## Positive-mode metabolite profile of sow endometrium across gestation diets

Endometrium was taken from Landrace × Yorkshire sows that had been fed low- or high-fiber diets, each with or without 0.05% N-carbamylglutamate, from breeding through gestation. N-carbamylglutamate mimics N-acetylglutamate, the activator of the first step of the urea cycle, and raises arginine synthesis. All diets are pooled here, giving an overview of metabolites detected by reverse-phase LC-MS in positive ion mode.

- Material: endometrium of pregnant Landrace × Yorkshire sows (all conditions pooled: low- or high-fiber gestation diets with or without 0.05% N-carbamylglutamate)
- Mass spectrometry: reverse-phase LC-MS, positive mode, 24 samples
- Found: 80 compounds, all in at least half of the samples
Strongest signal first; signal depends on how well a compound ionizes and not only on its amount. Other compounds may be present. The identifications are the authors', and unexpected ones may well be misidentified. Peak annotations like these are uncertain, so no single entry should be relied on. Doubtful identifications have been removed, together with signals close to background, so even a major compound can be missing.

- Creatine
- Choline
- Glutamic acid
- Phenylalanine
- Leucine
- Proline
- Hypoxanthine
- CAR 2:0
- SDMA
- Glycerophosphocholine
- Arginine
- Carnitine
- Methionine
- Lysine
- N6,N6,N6-Trimethyllysine
- Aspartic acid
- CAR 3:0
- Citrulline
- Taurine
- LPC 16:0
- Ornithine
- CAR 18:1
- CAR 4:0
- CAR 16:0
- CAR 18:2
- Uracil
- Cystine
- PC 18:0_18:2
- Adenosine
- CAR 16:1
- Dimethylarginine
- Serine
- LPC 18:2
- Cytidine
- N-Acetylputrescine
- CAR 14:0
- CAR 18:0
- CAR 5:0
- Thiamine
- N-Acetylarginine
- Ergothioneine
- Leu-Pro
- LPC 20:4
- Phenylacetylglycine
- 4-Acetamidobutanoic acid
- Pro-Hyp
- Sphingosine
- Creatinine
- 5'-Methylthioadenosine
- CAR 14:1
- CAR 6:0
- Hydroxylysine
- N6-Acetyllysine
- 7-Methylguanosine
- Uridine
- 3-Hydroxyisovalerylcarnitine
- Hippuric acid
- LPC 15:0
- CAR 12:0
- Glycerophosphoglycerol
- Tiglylcarnitine
- Leu-Val
- Guanine
- N1-Acetylspermidine
- AMP
- 1-Methylimidazoleacetic acid
- N2,N2-Dimethylguanosine
- Xanthosine
- CAR 8:0
- Ile-Asp
- CAR 10:0
- N-Acetylglutamic acid
- Leu-Phe
- Riboflavin
- Ile-Glu
- Ala-Phe
- Indole-3-acetic acid
- Kynurenic acid
- 5-Hydroxyindoleacetic acid
- SM 34:1;O2

Creatine, choline and free amino acids lead the list, and a long series of acylcarnitines from acetylcarnitine to long-chain species reflects fatty acid transport into mitochondria. Arginine and its urea-cycle relatives ornithine and citrulline are all detected, along with methylated arginines. Blood within the tissue contributes to these measurements.